## TG 18:2_18:2_18:2

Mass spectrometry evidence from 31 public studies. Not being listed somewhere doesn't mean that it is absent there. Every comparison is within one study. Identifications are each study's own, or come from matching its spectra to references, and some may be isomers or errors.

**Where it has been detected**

blood serum (Homo sapiens) [4 studies]
liver (Mus musculus) [4 studies]
heart (Mus musculus) [3 studies]
root (Arabidopsis thaliana) [2 studies]
shoot (Arabidopsis thaliana) [2 studies]
gastrocnemius muscle (Mus musculus) [2 studies]
blood plasma (Mus musculus) [2 studies]
colon contents (Mus musculus) [2 studies]
whole organism (Aphis gossypii) [1 study]
wing (Bombyx mori) [1 study]
liver (Canis lupus familiaris) [1 study]
kidney marrow (Danio rerio) [1 study]
peripheral blood mononuclear cells (Homo sapiens) [1 study]
colorectal tumor (Homo sapiens) [1 study]
gingiva (Homo sapiens) [1 study]
blood plasma (Homo sapiens) [1 study]
corpus callosum (Homo sapiens) [1 study]
spleen B cells (Mus musculus) [1 study]
intestinal contents (Mus musculus) [1 study]
colon contents (Mus musculus with Toxoplasma gondii) [1 study]
skin (Mus musculus) [1 study]
colon contents (Mus musculus with Trichinella spiralis) [1 study]
perivascular adipose tissue (Sus scrofa) [1 study]
subcutaneous adipose tissue (Sus scrofa) [1 study]
abdominal subcutaneous adipose tissue (Sus scrofa) [1 study]
bone marrow adipose tissue (Sus scrofa) [1 study]
mesenteric adipose tissue (Sus scrofa) [1 study]
epicardial adipose tissue (Sus scrofa) [1 study]
omental adipose tissue (Sus scrofa) [1 study]
intermuscular adipose tissue (Sus scrofa) [1 study]
mammary adipose tissue (Sus scrofa) [1 study]
pericardial adipose tissue (Sus scrofa) [1 study]
perirenal adipose tissue (Sus scrofa) [1 study]
retroperitoneal adipose tissue (Sus scrofa) [1 study]
spleen-associated adipose tissue (Sus scrofa) [1 study]

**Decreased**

colonic contents of female C57BL/6J mice | acute Toxoplasma gondii ME49 infection (day 10) vs PBS-gavaged uninfected | 8-fold (n=6)